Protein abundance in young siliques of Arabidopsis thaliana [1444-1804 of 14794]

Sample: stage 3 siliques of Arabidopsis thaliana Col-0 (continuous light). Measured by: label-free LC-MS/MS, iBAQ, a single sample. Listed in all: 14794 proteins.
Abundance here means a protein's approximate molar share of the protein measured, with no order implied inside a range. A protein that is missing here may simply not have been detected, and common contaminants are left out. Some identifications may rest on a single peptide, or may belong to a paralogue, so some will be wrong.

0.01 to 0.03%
• ACBP4 (Acyl-CoA-binding domain-containing protein 4) [Q9MA55]
• ACLB-1 (ATP-citrate synthase beta chain protein 1) [Q9C522]
• ACP4 (Acyl carrier protein 4, chloroplastic) [Q9SW21]
• ACR11 (ACT domain-containing protein ACR11) [Q9FZ47]
• AGO1 (Protein argonaute 1) [O04379]
• AGO5 (Protein argonaute 5) [Q9SJK3]
• AIG2LB (AIG2-like protein B) [Q9FIX1]
• AIP1-2 (Actin-interacting protein 1-2) [Q9LV35]
• ALDH10A9 (Aminoaldehyde dehydrogenase ALDH10A9, peroxisomal) [Q9STS1]
• ALDH5F1 (Succinate-semialdehyde dehydrogenase, mitochondrial) [Q9SAK4]
• ALKBH1C (DNA N(6)-methyladenine demethylase ALKBH1C) [Q9LJH2]
• ALY3 (THO complex subunit 4C) [Q94EH8]
• AMY3 (Alpha-amylase 3, chloroplastic) [Q94A41]
• ANN1 (Annexin D1) [Q9SYT0]
• APS4 (ATP sulfurylase 4, chloroplastic) [Q9S7D8]
• ARD3 (Acireductone dioxygenase 3) [Q8W108]
• ASN2 (Asparagine synthetase [glutamine-hydrolyzing] 2) [Q9LV77]
• ASNAP2 (Alpha-soluble NSF attachment protein 2) [Q9SPE6]
• At1g04430 (Probable methyltransferase PMT8) [Q940J9]
• At1g04850 (UBA domain-containing protein) [AT1G04850]
• At1g07440 (Tropinone reductase homolog At1g07440) [P0DKI3]
• At1g11360 (UspA domain-containing protein) [AT1G11360]
• At1g12230 (transaldolase) [AT1G12230]
• At1g22410 (Phospho-2-dehydro-3-deoxyheptonate aldolase) [AT1G22410]
• At1g24050 (At1g24050/T23E23_11) [AT1G24050]
• At1g27090 ((thale cress) hypothetical protein) [AT1G27090]
• At1g29850 (Uncharacterized protein) [AT1G29850]
• At1g31850 (Probable methyltransferase PMT20) [Q9C6S7]
• At1g41830 (AT1G41830 protein) [AT1G41830]
• At1g44835 (YbaK/aminoacyl-tRNA synthetase-associated domain-containing protein) [AT1G44835]
• At1g47970 (At1g47970) [AT1G47970]
• At1g60080 (Ribosomal RNA-processing protein 43) [AT1G60080]
• At1g61730 (Probable transcription factor At1g61730) [Q9SYA9]
• At1g62640 (Beta-ketoacyl-[acyl-carrier-protein] synthase III, chloroplastic) [P49243]
• At1g63055 (Transmembrane protein) [AT1G63055]
• At1g64650 (Molybdate-anion transporter) [AT1G64650]
• At1g66070 (Eukaryotic translation initiation factor 3 subunit J) [AT1G66070]
• At1g67280 (Probable lactoylglutathione lyase, chloroplastic) [Q8W593]
• At1g69460 (Transmembrane emp24 domain-containing protein p24delta10) [Q8VY92]
• At1g69510 (cAMP-regulated phosphoprotein 19-related protein) [AT1G69510]
• At1g70730 (Probable phosphoglucomutase, cytoplasmic 2) [Q9SGC1]
• At1g71500 (Uncharacterized protein At1g71500) [AT1G71500]
• At1g71840 (Transducin family protein / WD-40 repeat family protein) [AT1G71840]
• At1g73620 (Pathogenesis-related thaumatin superfamily protein) [AT1G73620]
• AT1G74910
• At1g76870 ((thale cress) hypothetical protein) [AT1G76870]
• At1g77670 (At1g77670) [AT1G77670]
• At1g80480 (CobW C-terminal domain-containing protein) [AT1G80480]
• At2g03505 (At2g03505) [AT2G03505]
• AT2G04280
• At2g16940 (At2g16940) [AT2G16940]
• At2g18110 (Elongation factor 1-delta 2) [Q9SI20]
• At2g21390 (Coatomer subunit alpha-2) [Q9SJT9]
• At2g21530 (At2g21530) [AT2G21530]
• At2g22795 (Uncharacterized protein) [AT2G22795]
• At2g27680 (At2g27680/F15K20.22) [AT2G27680]
• At2g33845 (Expressed protein) [AT2G33845]
• At2g35010 (Thioredoxin O1, mitochondrial) [O64764]
• At2g36835 ((thale cress) hypothetical protein) [AT2G36835]
• At2g39080 (Uncharacterized protein At2g39080) [AT2G39080]
• At2g44640 (Expressed protein) [AT2G44640]
• At2g44920 (Thylakoid lumenal 15 kDa protein 1, chloroplastic) [O22160]
• At2g46540 (At2g46540/F11C10.23) [AT2G46540]
• At3g02730 (Thioredoxin F1, chloroplastic) [Q9XFH8]
• At3g02760 (Histidine--tRNA ligase, cytoplasmic) [F4IYF8]
• At3g02900 (Low-density receptor-like protein) [AT3G02900]
• At3g03070 (NADH dehydrogenase [ubiquinone] iron-sulfur protein 6, mitochondrial) [Q9M9M6]
• At3g03150 ((thale cress) hypothetical protein) [AT3G03150]
• At3g05600 (soluble epoxide hydrolase) [AT3G05600]
• At3g07090 (AT3G07090 protein) [AT3G07090]
• At3g07320 (glucan endo-1,3-beta-D-glucosidase) [AT3G07320]
• AT3G07720
• At3g12130 (Zinc finger CCCH domain-containing protein 36) [Q9C7C3]
• At3g13560 (Glucan endo-1,3-beta-glucosidase 4) [Q94CD8]
• At3g15090 (AT3g15090/K15M2_24) [AT3G15090]
• At3g18790 ((thale cress) hypothetical protein) [AT3G18790]
• At3g18860 (Transducin family protein / WD-40 repeat family protein) [AT3G18860]
• At3g24510 (Defensin-like protein 259) [Q9LV55]
• At3g25150 (AT3g25150/MJL12_9) [AT3G25150]
• At3g26460 (Major latex protein-like) [AT3G26460]
• At3g27570 (AT3g27570/MMJ24_12) [AT3G27570]
• At3g28980 (Mediator of RNA polymerase II transcription subunit-like protein, putative (DUF1216)) [AT3G28980]
• At3g56460 (Enoyl reductase (ER) domain-containing protein) [AT3G56460]
• At3g59480 (Probable fructokinase-4) [Q9M1B9]
• At3g59840 (Allyl alcohol dehydrogenase-like protein) [AT3G59840]
• At3g60450 (Phosphoglycerate mutase family protein) [AT3G60450]
• AT3G62840
• At4g08520 (Coatomer subunit zeta-3) [Q8H1F4]
• At4g09040 (Uncharacterized protein AT4g09040) [AT4G09040]
• At4g10300 ((S)-ureidoglycine aminohydrolase cupin domain-containing protein) [AT4G10300]
• At4g12870 (Gamma interferon responsive lysosomal thiol (GILT) reductase family protein) [AT4G12870]
• At4g14930 ((thale cress) hypothetical protein) [AT4G14930]
• At4g17260 (L-lactate dehydrogenase) [AT4G17260]
• AT4G17720
• At4g17830 (Acetylornithine deacetylase) [Q9C5C4]
• At4g21110 (AT4g21110/F7J7_50) [AT4G21110]
• At4g24780 (Probable pectate lyase 18) [Q9C5M8]
• At4g28780 (GDSL esterase/lipase At4g28780) [Q9SVU5]
• At4g29480 ((thale cress) hypothetical protein) [AT4G29480]
• AT4G29520
• At4g29700 (Uncharacterized protein) [AT4G29700]
• At4g31360 (Uncharacterized protein AT4g31360) [AT4G31360]
• At4g37210 (Tetratricopeptide SHNi-TPR domain-containing protein) [AT4G37210]
• At5g01750 (Protein LURP-one-related 15) [Q9LZX1]
• At5g02050 (At5g02050) [AT5G02050]
• At5g02740 (Uncharacterized protein At5g02740) [AT5G02740]
• AT5G04750
• At5g07340 (Calnexin homolog 2) [Q38798]
• At5g08160 (non-specific serine/threonine protein kinase) [AT5G08160]
• At5g11900 (Translation machinery-associated protein 22) [AT5G11900]
• AT5G16660
• At5g19370 (Rhodanese-like/PpiC domain-containing protein 12, chloroplastic) [Q93WI0]
• At5g21105 (L-ascorbate oxidase) [AT5G21105]
• At5g38830 (Cysteine--tRNA ligase 2, cytoplasmic) [B3LFA4]
• AT5G40490
• At5g43830 (DUF3700 domain-containing protein) [AT5G43830]
• AT5G43960
• At5g44720 ((thale cress) hypothetical protein) [AT5G44720]
• At5g45950 (GDSL esterase/lipase At5g45950) [Q9FJ41]
• At5g46070 (Uncharacterized protein At5g46070) [AT5G46070]
• At5g47890 (NADH dehydrogenase [ubiquinone] 1 alpha subcomplex subunit 2) [Q9FIJ2]
• At5g54750 (Trafficking protein particle complex subunit) [AT5G54750]
• At5g57330 (glucose-6-phosphate 1-epimerase) [AT5G57330]
• AT5G59613
• At5g61240 (Cf-5 disease resistance protein-like) [AT5G61240]
• At5g61510 (Probable quinone oxidoreductase) [AT5G61510]
• At5g62930 (GDSL esterase/lipase At5g62930) [Q9FM04]
• AT5G63620
• At5g64460 (Phosphoglycerate mutase-like protein 1) [Q9FGF0]
• AT5G65760
• At5g66420 (AT5g66420/K1F13_7) [AT5G66420]
• At5g66530 (glucose-6-phosphate 1-epimerase) [AT5G66530]
• ATP1 (Probable pterin-4-alpha-carbinolamine dehydratase, chloroplastic) [Q9LU63]
• BCA1 (Beta carbonic anhydrase 1, chloroplastic) [P27140]
• BCA4 (Beta carbonic anhydrase 4) [Q94CE4]
• BGAL5 (Beta-galactosidase 5) [Q9MAJ7]
• BGAL8 (Beta-galactosidase 8) [Q9SCV4]
• BIP1 (Heat shock 70 kDa protein BIP1) [Q9LKR3]
• BOB1 (Protein BOBBER 1) [Q9LV09]
• BPA1 (Binding partner of ACD11 1) [Q9LFD5]
• BRR2A (DExH-box ATP-dependent RNA helicase DExH12) [Q9SYP1]
• BXL7 (Probable beta-D-xylosidase 7) [Q9SGZ5]
• CAD7 (Cinnamyl alcohol dehydrogenase 7) [Q02971]
• CATHB2 (Cathepsin B-like protease 2) [Q93VC9]
• CATHB3 (Cathepsin B-like protease 3) [Q94K85]
• CBSX2 (CBS domain-containing protein CBSX2, chloroplastic) [Q9C5D0]
• CCH (Copper transport protein CCH) [O82089]
• CDA1 (Cytidine deaminase 1) [O65896]
• CFIS2 (Pre-mRNA cleavage factor Im 25 kDa subunit 2) [Q8GXS3]
• CKA4 (Casein kinase II subunit alpha-4, chloroplastic) [O64816]
• CKS2 (Cyclin-dependent kinases regulatory subunit 2) [Q9SJJ5]
• CLMP1 (Protein CLMP1) [O48802]
• CLPC2 (Chaperone protein ClpC2, chloroplastic) [Q9SXJ7]
• clpP1 (Chloroplastic ATP-dependent Clp protease proteolytic subunit 1) [P56772]
• CLPP2 (ATP-dependent Clp protease proteolytic subunit 2, mitochondrial) [Q9FN42]
• CLPP4 (ATP-dependent Clp protease proteolytic subunit 4, chloroplastic) [Q94B60]
• CLPP6 (ATP-dependent Clp protease proteolytic subunit 6, chloroplastic) [Q9SAA2]
• CLPT1 (ATP-dependent Clp protease ATP-binding subunit CLPT1, chloroplastic) [Q93WL3]
• CML20 (Probable calcium-binding protein CML20) [O82659]
• CML49 (Probable calcium-binding protein CML49) [Q8W4L0]
• CRWN1 (Protein CROWDED NUCLEI 1) [F4HRT5]
• CSN3 (COP9 signalosome complex subunit 3) [Q8W575]
• CSN7 (COP9 signalosome complex subunit 7) [Q94JU3]
• CYCLASE3 (Cyclase-like protein 3) [Q94LA9]
• CYP75B1 (Flavonoid 3'-monooxygenase) [Q9SD85]
• DCD (Bifunctional D-cysteine desulfhydrase/1-aminocyclopropane-1-carboxylate deaminase, mitochondrial) [F4HYF3]
• DCP5 (Protein decapping 5) [Q9C658]
• DEGP2 (Protease Do-like 2, chloroplastic) [O82261]
• DEK4 (DEK domain-containing chromatin-associated protein 4) [F4K4Y5]
• DFRA (Dihydroflavonol 4-reductase) [P51102]
• DHAR2 (Glutathione S-transferase DHAR2) [Q9FRL8]
• DIR1 (Putative lipid-transfer protein DIR1) [Q8W453]
• DJ1D (Protein DJ-1 homolog D) [Q9M8R4]
• DRG1 (Developmentally-regulated G-protein 1) [Q9LQK0]
• DRG3 (Developmentally-regulated G-protein 3) [Q9SVA6]
• DRP1E (Phragmoplastin DRP1E) [Q9FNX5]
• DUT (Deoxyuridine 5'-triphosphate nucleotidohydrolase) [Q9STG6]
• ECI3 (Enoyl-CoA delta isomerase 3) [O23300]
• ECR1 (NEDD8-activating enzyme E1 catalytic subunit) [O65041]
• EIF(ISO)4E (Eukaryotic translation initiation factor isoform 4E) [O04663]
• EIF2B (Eukaryotic translation initiation factor 2 subunit beta) [Q41969]
• EIF4E1 (Eukaryotic translation initiation factor 4E-1) [O23252]
• ELF5A-3 (Eukaryotic translation initiation factor 5A-3) [Q9C505]
• EMB2731 (ER membrane protein complex subunit 8/9 homolog) [Q9FG71]
• EMB3004 (Bifunctional 3-dehydroquinate dehydratase/shikimate dehydrogenase, chloroplastic) [Q9SQT8]
• ENO1 (Enolase 1, chloroplastic) [Q9C9C4]
• ENODL11 (Early nodulin-like protein 11) [O82227]
• ERD15 (Protein EARLY RESPONSIVE TO DEHYDRATION 15) [Q39096]
• EXL4 (Protein EXORDIUM-like 4) [Q9FY71]
• EXO (Protein EXORDIUM) [Q9ZPE7]
• EXPA6 (Expansin-A6) [Q38865]
• FAD2 (Delta(12)-fatty-acid desaturase) [P46313]
• FAH (Fumarylacetoacetase) [Q8RW90]
• FAP1 (Fatty-acid-binding protein 1) [Q9M1X2]
• FDC1 (Ferredoxin C 1, chloroplastic) [O23344]
• FDH1 (Formate dehydrogenase, chloroplastic/mitochondrial) [Q9S7E4]
• FKBP16-3 (Peptidyl-prolyl cis-trans isomerase FKBP16-3, chloroplastic) [O22870]
• FMT (Clustered mitochondria protein) [F4J5S1]
• FPS1 (Farnesyl pyrophosphate synthase 1, mitochondrial) [Q09152]
• FTSZ2-1 (Cell division protein FtsZ homolog 2-1, chloroplastic) [O82533]
• FUM2 (Fumarate hydratase 2) [Q9FI53]
• GASA1 (Gibberellin-regulated protein 1) [P46689]
• GDH1 (Glutamate dehydrogenase 1) [Q43314]
• GEP (Probable glutamyl endopeptidase, chloroplastic) [Q8VZF3]
• GLC (Acyltransferase GLAUCE) [O80816]
• GLO2 (Glycolate oxidase 2) [Q9LRS0]
• GLP8 (Germin-like protein subfamily 2 member 3) [P93000]
• GLTP1 (Glycolipid transfer protein 1) [O22797]
• GPX1 (Phospholipid hydroperoxide glutathione peroxidase 1, chloroplastic) [P52032]
• GRF9 (14-3-3-like protein GF14 mu) [Q96299]
• GRH1 (GRR1-like protein 1) [Q9ZR12]
• GRXS15 (Monothiol glutaredoxin-S15, mitochondrial) [Q8LBK6]
• GSA1 (Glutamate-1-semialdehyde 2,1-aminomutase 1, chloroplastic) [P42799]
• GSTF10 (Glutathione S-transferase F10) [P42761]
• GSTU13 (Glutathione S-transferase U13) [Q9FUS6]
• GSTU5 (Glutathione S-transferase U5) [P46421]
• HEME1 (Uroporphyrinogen decarboxylase 1, chloroplastic) [Q93ZB6]
• HIPP26 (Heavy metal-associated isoprenylated plant protein 26) [Q9SZN7]
• HIT4 (Protein HEAT INTOLERANT 4) [A2RVJ8]
• HON5 [AT1G48620]
• IMDH2 (3-isopropylmalate dehydrogenase 2, chloroplastic) [P93832]
• IPMS2 (2-isopropylmalate synthase 2, chloroplastic) [Q9C550]
• IPP1 (Isopentenyl-diphosphate Delta-isomerase I, chloroplastic) [Q38929]
• ISPH (4-hydroxy-3-methylbut-2-enyl diphosphate reductase, chloroplastic) [Q94B35]
• JAL22 (Jacalin-related lectin 22) [O80950]
• KDSB (3-deoxy-manno-octulosonate cytidylyltransferase, mitochondrial) [Q9C920]
• KPNB1 (Importin subunit beta-1) [Q9FJD4]
• LA1 (La protein 1) [Q93ZV7]
• LACS9 (Long chain acyl-CoA synthetase 9, chloroplastic) [Q9CAP8]
• LHCA2 (Photosystem I chlorophyll a/b-binding protein 2, chloroplastic) [Q9SYW8]
• LHCB4.3 (Chlorophyll a-b binding protein CP29.3, chloroplastic) [Q9S7W1]
• LIL3.2 (Light-harvesting complex-like protein 3 isotype 2, chloroplastic) [Q6NKS4]
• MAP1B (Methionine aminopeptidase 1B, chloroplastic) [Q9FV52]
• MBD11 (Methyl-CpG-binding domain-containing protein 11) [Q9LW00]
• ML3 (MD-2-related lipid-recognition protein 3) [Q9FF98]
• MORF9 (Multiple organellar RNA editing factor 9, chloroplastic) [Q9LPZ1]
• MOS11 (Protein MODIFIER OF SNC1 11) [Q9LZ08]
• MPC4 (Mitochondrial pyruvate carrier 4) [O49636]
• MPH1 (Protein MAINTENANCE OF PSII UNDER HIGH LIGHT 1) [Q9FL44]
• MRF3 (MA3 DOMAIN-CONTAINING TRANSLATION REGULATORY FACTOR 3) [Q8W4Q4]
• MSI2 (WD-40 repeat-containing protein MSI2) [O22468]
• MSRB2 (Peptide methionine sulfoxide reductase B2, chloroplastic) [Q9C5C8]
• MT-CYB (Cytochrome b) [P42792]
• NAA10 (N-terminal acetyltransferase A complex catalytic subunit NAA10) [Q9FKI4]
• NADP-ME4 (NADP-dependent malic enzyme 4, chloroplastic) [Q9CA83]
• NLP3 (Omega-amidase, chloroplastic) [Q8RUF8]
• NMT1 (Phosphoethanolamine N-methyltransferase 1) [Q9FR44]
• NRPB3 (DNA-directed RNA polymerases II, IV and V subunit 3) [Q39211]
• NRPB5A (DNA-directed RNA polymerases II and IV subunit 5A) [O81098]
• NUDT3 (Nudix hydrolase 3) [Q8L831]
• OEP37 (Outer envelope pore protein 37, chloroplastic) [O80565]
• ORP3C (Oxysterol-binding protein-related protein 3C) [Q93Y40]
• OSCA3.1 (Hyperosmolality-gated Ca2+ permeable channel 3.1) [Q9C8G5]
• P4H4 (Probable prolyl 4-hydroxylase 4) [Q8LAN3]
• P58IPK (DnaJ protein P58IPK homolog) [Q9LYW9]
• PAP2 (Probable plastid-lipid-associated protein 2, chloroplastic) [O49629]
• PAP4 (Probable plastid-lipid-associated protein 4, chloroplastic) [Q9LU85]
• PAS2 (Very-long-chain (3R)-3-hydroxyacyl-CoA dehydratase PASTICCINO 2) [Q8VZB2]
• PAT (Bifunctional aspartate aminotransferase and glutamate/aspartate-prephenate aminotransferase) [Q9SIE1]
• PATL2 (Patellin-2) [Q56ZI2]
• PBD1 (Proteasome subunit beta type-2-A) [O23714]
• PCK1 (Phosphoenolpyruvate carboxykinase (ATP) 1) [Q9T074]
• PDC2 (Pyruvate decarboxylase 2) [Q9FFT4]
• PDF1 (Protodermal factor 1) [Q9S728]
• PDIL1-3 (Protein disulfide isomerase-like 1-3) [Q8VX13]
• PDIL1-6 (Protein disulfide isomerase-like 1-6) [Q66GQ3]
• PDIL5-2 (Protein disulfide-isomerase 5-2) [Q94F09]
• PER71 (Peroxidase 71) [Q43387]
• PEX22 (Peroxisome biogenesis protein 22) [Q9LSX7]
• PFD6 (Prefoldin subunit 6) [Q2HIK4]
• PGI1 (Glucose-6-phosphate isomerase 1, chloroplastic) [Q8H103]
• PGIC (Glucose-6-phosphate isomerase, cytosolic) [P34795]
• PGMP (Phosphoglucomutase, chloroplastic) [Q9SCY0]
• PHB1 (Prohibitin-1, mitochondrial) [O49460]
• PHB6 (Prohibitin-6, mitochondrial) [Q9SIL6]
• PIP1-1 (Aquaporin PIP1-1) [P61837]
• PIP2-4 (Probable aquaporin PIP2-4) [Q9FF53]
• PMDH1 (Malate dehydrogenase 1, peroxisomal) [O82399]
• PP2AA2 (Serine/threonine-protein phosphatase 2A 65 kDa regulatory subunit A beta isoform) [Q38950]
• PPME1 (Pectinesterase PPME1) [Q84WM7]
• PPOX1 (Protoporphyrinogen oxidase 1, chloroplastic) [P55826]
• PPT1 (Phosphoenolpyruvate/phosphate translocator 1, chloroplastic) [Q8RXN3]
• PRF5 (Profilin-5) [Q38905]
• PRMT11 (Protein arginine N-methyltransferase 1.1) [Q9SU94]
• PRP39-1 (Pre-mRNA-processing factor 39-1) [Q93ZR3]
• PRP8A (Pre-mRNA-processing-splicing factor 8A) [Q9SSD2]
• PRS5 (Ribose-phosphate pyrophosphokinase 5, chloroplastic) [O64888]
• PYR4 (Dihydroorotase, mitochondrial) [O04904]
• RABA1B (Ras-related protein RABA1b) [Q39222]
• RABB1C (Ras-related protein RABB1c) [P92963]
• RABF1 (Ras-related protein RABF1) [Q9CB01]
• RAE1 (Protein RAE1) [Q38942]
• RANBP1C (Ran-binding protein 1 homolog c) [P92985]
• RCCR (Red chlorophyll catabolite reductase, chloroplastic) [Q8LDU4]
• RFNR1 (Ferredoxin--NADP reductase, root isozyme 1, chloroplastic) [Q9M0V6]
• RH8 (DEAD-box ATP-dependent RNA helicase 8) [Q8RXK6]
• RIN1 (RuvB-like protein 1) [Q9FMR9]
• RKL1 (Probable inactive receptor kinase At1g48480) [Q9LP77]
• RLK902 (Probable inactive receptor kinase RLK902) [Q9LVI6]
• RLP29 (Receptor like protein 29) [Q9SJH6]
• RNU1 (U1 small nuclear ribonucleoprotein 70 kDa) [Q42404]
• RPA2A (Replication protein A 32 kDa subunit A) [Q9ZQ19]
• rpl23-A (Large ribosomal subunit protein uL23cz/uL23cy) [P61845]
• RPL35AC (Large ribosomal subunit protein eL33y) [Q9C912]
• RPP1A (Large ribosomal subunit protein P1w) [Q8LCW9]
• rps2 (Small ribosomal subunit protein uS2c) [P56797]
• RPS21B (Small ribosomal subunit protein eS21z) [Q9M337]
• RPS3C (Small ribosomal subunit protein uS3x) [Q9FJA6]
• RPS6 (Small ribosomal subunit protein bS6c) [Q8VY91]
• RPS9C (Small ribosomal subunit protein uS4y) [Q9FLF0]
• RS41 (Serine/arginine-rich splicing factor RS41) [P92966]
• RZ1A (Glycine-rich RNA-binding protein RZ1A) [Q9LIN3]
• SAL1 (3'(2'),5'-bisphosphate nucleotidase 1) [Q42546]
• SAR1B (Small COPII coat GTPase SAR1B) [Q01474]
• SCPL11 (Serine carboxypeptidase-like 11) [Q2V465]
• SCPL20 (Serine carboxypeptidase-like 20) [Q8L7B2]
• SCPL25 (Serine carboxypeptidase-like 25) [Q8L9Y0]
• SCPL26 (Serine carboxypeptidase-like 26) [Q9ZQQ0]
• SCPL34 (Serine carboxypeptidase-like 34) [Q0WPR4]
• SCPL35 (Serine carboxypeptidase-like 35) [Q9LEY1]
• SEC24A (Protein transport protein SEC24 A) [Q9SFU0]
• SEC31B (Protein transport protein SEC31 homolog B) [Q8L611]
• SKD1 (Protein SUPPRESSOR OF K(+) TRANSPORT GROWTH DEFECT 1) [Q9ZNT0]
• SKP1A (SKP1-like protein 1A) [Q39255]
• SPDSYN2 (Spermidine synthase 2) [O48661]
• SRC2 (Protein SRC2 homolog) [O04023]
• STR11 (Rhodanese-like domain-containing protein 11, chloroplastic) [Q0WWT7]
• STT3A (Dolichyl-diphosphooligosaccharide--protein glycosyltransferase subunit STT3A) [Q93ZY3]
• SUMO2 (Small ubiquitin-related modifier 2) [Q9FLP6]
• SYP132 (Syntaxin-132) [Q8VZU2]
• SYP22 (Syntaxin-22) [P93654]
• TBL40 (Protein trichome birefringence-like 40) [Q67XC4]
• TGG3 (Putative myrosinase 3) [Q3E8E5]
• TH1 (Thiamine biosynthetic bifunctional enzyme TH1, chloroplastic) [Q5M731]
• TMK4 (Receptor-like kinase TMK4) [Q9LK43]
• TPS18 (Terpenoid synthase 18) [Q9LUE2]
• TS2 (Threonine synthase 2, chloroplastic) [Q9SSP5]
• TSB2 (Tryptophan synthase beta chain 2, chloroplastic) [P25269]
• TUBG1 (Tubulin gamma-1 chain) [P38557]
• U2A' (U2 small nuclear ribonucleoprotein A') [P43333]
• U2AF65A (Splicing factor U2af large subunit A) [O23212]
• UBA2C (UBP1-associated protein 2C) [Q9LKA4]
• UBC30 (Ubiquitin-conjugating enzyme E2 30) [Q9FKT3]
• UBP14 (Ubiquitin carboxyl-terminal hydrolase 14) [Q8L6Y1]
• UBP6 (Ubiquitin carboxyl-terminal hydrolase 6) [Q949Y0]
• UCRQ-2 (Cytochrome b-c1 complex subunit 8-2, mitochondrial) [Q9FLB7]
• UEV1D (Ubiquitin-conjugating enzyme E2 variant 1D) [Q9SVD7]
• UGD4 (UDP-glucose 6-dehydrogenase 4) [Q9FM01]
• UGE1 (Bifunctional UDP-glucose 4-epimerase and UDP-xylose 4-epimerase 1) [Q42605]
• UGT87A1 (UDP-glycosyltransferase 87A1) [O64732]
• UGT88A1 (UDP-glycosyltransferase 88A1) [Q9LK73]
• UXS1 (UDP-glucuronic acid decarboxylase 1) [Q8VZC0]
• VHA-D (V-type proton ATPase subunit D) [Q9XGM1]
• VLN2 (Villin-2) [O81644]
• VPS32.2 (Vacuolar protein sorting-associated protein 32 homolog 2) [Q9SZE4]
• VTC4 (Inositol-phosphate phosphatase) [Q9M8S8]
• WHY1 (Single-stranded DNA-binding protein WHY1, chloroplastic) [Q9M9S3]
• WHY3 (Single-stranded DNA-binding protein WHY3, chloroplastic) [Q66GR6]
• WLIM1 (LIM domain-containing protein WLIM1) [Q94JX5]
• WSD1 (Wax ester synthase/diacylglycerol acyltransferase 1) [Q93ZR6]
• YKT61 (VAMP-like protein YKT61) [Q9ZRD6]